Thymidine (entries 1 to 202 of 405)

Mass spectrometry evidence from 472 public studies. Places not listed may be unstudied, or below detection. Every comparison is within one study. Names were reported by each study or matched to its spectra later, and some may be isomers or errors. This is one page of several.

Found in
* feces (Mus musculus) — 45 studies
* blood serum (Mus musculus) — 40 studies
* feces (Homo sapiens) — 25 studies
* liver (Mus musculus) — 19 studies
* blood plasma (Mus musculus) — 12 studies
* cecal contents (Mus musculus) — 10 studies
* colon contents (Mus musculus) — 9 studies
* rumen fluid (Bos taurus) — 7 studies
* cecal contents (Gallus gallus) — 6 studies
* heart (Mus musculus) — 6 studies
* blood serum (Rattus norvegicus) — 6 studies
* blood plasma (Bos taurus) — 4 studies
* blood plasma (Homo sapiens) — 4 studies
* brain (Mus musculus) — 4 studies
* blood serum (Sus scrofa) — 4 studies
* blood serum (Bos taurus) — 3 studies
* cultured cells (Escherichia coli) — 3 studies
* bone marrow-derived dendritic cells (Mus musculus) — 3 studies
* colon (Mus musculus) — 3 studies
* intestinal contents (Mus musculus) — 3 studies
* gastrocnemius muscle (Mus musculus) — 3 studies
* blood plasma (Rattus norvegicus) — 3 studies
* feces (Bos taurus) — 2 studies
* rectal contents (Bos taurus) — 2 studies
* milk (Bos taurus) — 2 studies
* rumen fluid (Capra hircus) — 2 studies
* blood serum (Capra hircus) — 2 studies
* cultured cells (Chlorella sp.) — 2 studies
* blood serum (Gallus gallus) — 2 studies
* root (Glycine max) — 2 studies
* seed (Glycine max) — 2 studies
* cultured cells (Helicobacter pylori) — 2 studies
* HEK293 cells (Homo sapiens) — 2 studies
* U2OS cells (Homo sapiens) — 2 studies
* AGS cells (Homo sapiens) — 2 studies
* saliva (Homo sapiens) — 2 studies
* sputum (Homo sapiens) — 2 studies
* MDA-MB-231 cells (Homo sapiens) — 2 studies
* RAW264.7 cells (Mus musculus) — 2 studies
* hippocampus (Mus musculus) — 2 studies
* cerebral cortex (Mus musculus) — 2 studies
* quadriceps muscle (Mus musculus) — 2 studies
* bone marrow-derived macrophages (Mus musculus) — 2 studies
* grain (Oryza sativa) — 2 studies
* cecal contents (Rattus norvegicus) — 2 studies
* esophagus (Rattus norvegicus) — 2 studies
* liver (Rattus norvegicus) — 2 studies
* feces (Rattus norvegicus) — 2 studies
* cultured cells (Staphylococcus aureus) — 2 studies
* cultured cells (Streptococcus pneumoniae) — 2 studies
* feces (Sus scrofa) — 2 studies
* bloodstream form (Trypanosoma brucei) — 2 studies
* rhizosphere soil (microbial community with Salix matsudana) — 2 studies
* forest soil (microbial community) — 2 studies
* cultured cells (Acidithiobacillus ferrooxidans) — 1 study
* salivary gland (Aedes aegypti) — 1 study
* cultured cells (Alexandrium pacificum) — 1 study
* leaf (Amaranthus caudatus) — 1 study
* seed (Amaranthus caudatus) — 1 study
* leaf (Amaranthus cruentus) — 1 study
* seed (Amaranthus cruentus) — 1 study
* leaf (Amaranthus hypochondriacus) — 1 study
* seed (Amaranthus hypochondriacus) — 1 study
* larva (Anisakis simplex) — 1 study
* embryo (Anopheles gambiae) — 1 study
* hindgut (Apis mellifera) — 1 study
* abdomen (Apis mellifera) — 1 study
* liver (Aquarana catesbeiana) — 1 study
* cell suspension culture (Arabidopsis thaliana) — 1 study
* coelomic fluid (Azumapecten farreri) — 1 study
* cultured cells (Bacillus siamensis) — 1 study
* cultured cells (Bacteria) — 1 study
* taproot (Beta vulgaris) — 1 study
* brain (Bombus terrestris) — 1 study
* whole organism (Bombyx mori) — 1 study
* whole larva (Bombyx mori) — 1 study
* liver (Bos grunniens) — 1 study
* rumen fluid (Bos grunniens) — 1 study
* jejunum (Bos grunniens) — 1 study
* jejunum (Bos grunniens with Escherichia coli) — 1 study
* jejunum (Bos grunniens with Escherichia coli with Pediococcus pentosaceus) — 1 study
* colostrum (Bos taurus) — 1 study
* mesophyll cells (Brassica napus) — 1 study
* leaf (Camellia sinensis) — 1 study
* ovary (Canis lupus familiaris) — 1 study
* blood plasma (Canis lupus familiaris) — 1 study
* blood plasma (Capra hircus) — 1 study
* rectal contents (Capra hircus) — 1 study
* feces (Capra hircus) — 1 study
* ovary (Capra hircus) — 1 study
* uterus (Capra hircus) — 1 study
* feces (Cervus elaphus) — 1 study
* antler tip mesenchyme (Cervus nippon) — 1 study
* seed (Chenopodium album) — 1 study
* seed (Chenopodium formosanum) — 1 study
* seed (Chenopodium quinoa) — 1 study
* leaf (Chimonobambusa quadrangularis) — 1 study
* cultured cells (Chromochloris zofingiensis) — 1 study
* fruit pith (Citrus reticulata) — 1 study
* pistil (Clematis) — 1 study
* cultured cells (Comamonas testosteroni) — 1 study
* sperm (Crassostrea gigas) — 1 study
* CHO cells (Cricetulus griseus) — 1 study
* root (Cucurbita pepo) — 1 study
* intestinal contents (Cyprinus carpio) — 1 study
* hindgut (Cyprinus carpio) — 1 study
* hindgut (Cyprinus carpio with Aeromonas hydrophila) — 1 study
* intestine (Danio rerio) — 1 study
* head (Drosophila melanogaster) — 1 study
* whole body (Drosophila melanogaster) — 1 study
* biofilm (Enterococcus faecalis) — 1 study
* cultured cells (Enterococcus faecalis) — 1 study
* feces (Felis catus) — 1 study
* mycelium (Fusarium oxysporum) — 1 study
* lung (Gallus gallus) — 1 study
* lung (Gallus gallus with Avian orthoavulavirus 1) — 1 study
* blood plasma (Gallus gallus) — 1 study
* blood plasma (Gallus gallus with Mycoplasma synoviae) — 1 study
* cecum (Gallus gallus) — 1 study
* jejunal contents (Gallus gallus) — 1 study
* feces (Gallus gallus) — 1 study
* subcutaneous adipose tissue (Gallus gallus domesticus) — 1 study
* tuber (Gastrodia elata with Heyndrickxia coagulans) — 1 study
* mycelium (Glomerella cingulata) — 1 study
* fermented soybean (Glycine max) — 1 study
* leaf (Glycine max) — 1 study
* stem (Glycine max) — 1 study
* cultured cells (Hannaella zeae) — 1 study
* HONE-1 cells (Homo sapiens) — 1 study
* T47D cells (Homo sapiens) — 1 study
* colorectal tumor (Homo sapiens) — 1 study
* NCI-H28 cells (Homo sapiens) — 1 study
* bronchoalveolar lavage fluid (Homo sapiens with Mycoplasma pneumoniae) — 1 study
* H1792 cells (Homo sapiens) — 1 study
* colostrum (Homo sapiens) — 1 study
* HK-2 cells (Homo sapiens) — 1 study
* dried blood spot (Homo sapiens) — 1 study
* diabetic foot ulcer (Homo sapiens with Staphylococcus aureus) — 1 study
* THLE-2 cells (Homo sapiens) — 1 study
* biliary organoids (Homo sapiens) — 1 study
* AGS cells (Homo sapiens with Helicobacter pylori) — 1 study
* AGS cells (Homo sapiens with Helicobacter pylori with Latilactobacillus sakei) — 1 study
* corneal epithelial cells (Homo sapiens) — 1 study
* corneal epithelial cells (Homo sapiens with Panax notoginseng) — 1 study
* A2780/DDP cells (Homo sapiens) — 1 study
* bronchial epithelial lining fluid (Homo sapiens) — 1 study
* nasal lavage fluid (Homo sapiens) — 1 study
* Ramos cells (Homo sapiens) — 1 study
* PC-3M cells (Homo sapiens) — 1 study
* ciPTEC cells (Homo sapiens) — 1 study
* meconium (Homo sapiens) — 1 study
* THP-1 cells (Homo sapiens) — 1 study
* MIA PaCa-2 cells (Homo sapiens) — 1 study
* oropharynx (Homo sapiens) — 1 study
* uterine fluid (Homo sapiens) — 1 study
* SCC13 cells (Homo sapiens) — 1 study
* MCF-7 cells (Homo sapiens) — 1 study
* ciPTEC-14.4 cells (Homo sapiens) — 1 study
* NCI-H295R cells (Homo sapiens) — 1 study
* activated T cells (Homo sapiens) — 1 study
* glioblastoma xenograft (Homo sapiens with Mus musculus) — 1 study
* H9 embryonic stem cells (Homo sapiens) — 1 study
* ascending aorta (Homo sapiens) — 1 study
* follicular fluid (Homo sapiens) — 1 study
* urine (Homo sapiens) — 1 study
* blood serum (Homo sapiens) — 1 study
* Panc 10.05 cells (Homo sapiens) — 1 study
* ISE6 cells (Ixodes scapularis) — 1 study
* ISE6 cells (Ixodes scapularis with Anaplasma phagocytophilum) — 1 study
* ISE6 cells (Ixodes scapularis with Borrelia burgdorferi) — 1 study
* ISE6 cells (Ixodes scapularis with Rickettsia buchneri) — 1 study
* mycelium (Kitasatospora aureofaciens) — 1 study
* cultured cells (Klebsiella pneumoniae) — 1 study
* intestinal contents (Larimichthys crocea) — 1 study
* bud (Lycium barbarum) — 1 study
* anterior insular cortex (Macaca fascicularis) — 1 study
* parietal cortex (Macaca fascicularis) — 1 study
* primary visual cortex (Macaca fascicularis) — 1 study
* colon (Macaca fascicularis) — 1 study
* feces (Manis javanica with Manis pentadactyla) — 1 study
* seed (Medicago truncatula) — 1 study
* intestinal contents (Micropterus salmoides) — 1 study
* glioblastoma (Mus musculus) — 1 study
* chondrocytes (Mus musculus) — 1 study
* duodenal contents (Mus musculus) — 1 study
* jejunal contents (Mus musculus) — 1 study
* ileal contents (Mus musculus) — 1 study
* feces (Mus musculus with Romboutsia ilealis) — 1 study
* enthesis interstitial fluid (Mus musculus) — 1 study
* lung (Mus musculus with Aspergillus fumigatus) — 1 study
* feces (Mus musculus with Chlamydia muridarum) — 1 study
* tumor-associated macrophages (Mus musculus) — 1 study
* oral squamous cell carcinoma (Mus musculus) — 1 study
* femur (Mus musculus) — 1 study
* heart left ventricle (Mus musculus) — 1 study
* feces (Mus musculus with Rhizopus microsporus) — 1 study
* hepatocellular carcinoma (Mus musculus) — 1 study
* jejunum (Mus musculus) — 1 study
* MSIE cells (Mus musculus) — 1 study
* feces (Mus musculus with Saccharomyces boulardii) — 1 study
* intestine (Mus musculus) — 1 study
* liver tumor (Mus musculus) — 1 study